## Metabolites annotated in mouse feces from a DSS colitis experiment

Fresh fecal pellets were collected from mice in a study of dextran sulfate sodium (DSS) colitis, a chemically induced model of ulcerative colitis in which DSS damages the colonic epithelium. Methanol extracts were profiled by untargeted reverse-phase liquid chromatography–mass spectrometry in both positive and negative ionization modes. The study focused on microbiota-derived omega-3 lipid metabolites and their possible link to protection of the intestinal lining. The list combines metabolites annotated across all conditions and does not distinguish colitic from control animals.

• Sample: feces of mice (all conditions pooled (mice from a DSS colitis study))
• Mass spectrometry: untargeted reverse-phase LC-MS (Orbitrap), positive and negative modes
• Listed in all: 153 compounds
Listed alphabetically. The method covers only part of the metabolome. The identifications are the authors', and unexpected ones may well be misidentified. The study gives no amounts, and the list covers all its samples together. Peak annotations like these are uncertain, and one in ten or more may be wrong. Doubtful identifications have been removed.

12-Hydroxystearic acid; 12-Ketolithocholic acid; 13-HODE; 2-Aminoadipic acid; 2-Hydroxy-3-methylpentanoic acid; 3-(3-Hydroxyphenyl)propanoic acid; 3-Hydroxydecanoic acid; 3-Hydroxydodecanoic acid; 3-Hydroxymyristic acid; 3-Hydroxyoctanoic acid; 3-Methyl-2-oxovaleric acid; 3-Oxocholic acid; 4-Acetamidobutanoic acid; 4-Hydroxybenzoic acid; 4-Hydroxyphenylacetic acid; 7-Ketodeoxycholic acid; Adipic acid; Adrenic acid; Ala-Ala; Ala-Ile; Alanine.
Allantoin; alpha-Linolenic acid; alpha-Tocopherol; Arabitol; Arachidonic acid; Aspartic acid; Azelaic acid; Benzoic acid; beta-Muricholic acid; Bilirubin; Caffeic acid; Capric acid; Caproic acid; Caprylic acid; Cholesterol sulfate; Cholic acid; Citric acid; Citrulline; Deoxycholic acid; Deoxyguanosine; Deoxyinosine.
Deoxyuridine; Dihomo-gamma-linolenic acid; Dihydroferulic acid; Docosapentaenoic acid; Enterolactone; EPA; FA 20:1; FA 20:2; FA 22:6; Ferulic acid; FMN; GABA; Gluconic acid; Glucose; Glutamic acid; Glutaric acid; Gly-His; Gly-Leu; Gly-Phe; Gly-Tyr; Gly-Val.
Glycerophosphoethanolamine; Heptadecanoic acid; Hippuric acid; Histidine; Hydrocinnamic acid; Hydroxyisocaproic acid; Hydroxyphenyllactic acid; Hyodeoxycholic acid; Ile-Val; Indole-3-carboxaldehyde; Indole-3-propionic acid; Indolelactic acid; Indoxyl sulfate; Inosine; Isolithocholic acid; Isovalerylglycine; Lactic acid; Lauric acid; Leu-Leu; Leu-Tyr; Linoleic acid.
Lithocholic acid; LPA 16:0; LPA 18:0; LPA 18:1; LPE 16:0; LPE 18:1; LPE 20:4; Methionine; Myristic acid; N-Acetylaspartic acid; N-Acetylglutamic acid; N-Acetylglutamine; N-Acetylleucine; N-Acetylmethionine; N-Acetylneuraminic acid; N-Acetylphenylalanine; N-Acetyltaurine; N-Acetyltryptophan; N-Acetyltyrosine; N-Glycolylneuraminic acid; Nicotinic acid.
Nonanoic acid; Oleic acid; Ornithine; p-Cresol sulfate; Palmitic acid; Palmitoleic acid; Pentadecanoic acid; Phe-Asp; Phe-Tyr; Phe-Val; Phenol sulfate; Phenylacetic acid; Phenyllactic acid; Pimelic acid; Protocatechuic acid; Raffinose; Salicylic acid; Sebacic acid; Ser-His; Serine; Sorbitol.
Soyasapogenol B 3-O-glucuronide; Soyasaponin I; Stearic acid; Suberic acid; Succinic acid; Sucrose; Syringic acid; Taurine; Tauro-beta-muricholic acid; Taurocholic acid; Taurohyodeoxycholic acid; Thr-Phe; Thymidine; Tyr-Leu; UMP; Uracil; Uric acid; Uridine; Val-Ala; Val-Asp; Val-Leu.
Val-Phe; Valeric acid; Valine; Vanillic acid; Xanthosine; Xanthurenic acid.

Bile acids are well represented, including the rodent-typical beta-muricholic acid and its taurine conjugate along with secondary bile acids such as deoxycholic and lithocholic acid that gut bacteria produce. Many other entries are products of microbial metabolism of aromatic amino acids and dietary plant compounds, such as indole-3-propionic acid, indolelactic acid, 4-hydroxyphenylacetic acid and dihydroferulic acid. Soy-derived saponins, sucrose and raffinose probably come from the chow, and many annotations are putative spectral matches, not confirmed against standards.